**Caftaric acid**

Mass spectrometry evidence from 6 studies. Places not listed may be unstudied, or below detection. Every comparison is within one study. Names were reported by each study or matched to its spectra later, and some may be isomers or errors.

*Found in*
wine (Vitis vinifera) | 3 studies
berry (Vitis vinifera) | 2 studies
cane (Vitis vinifera) | 1 study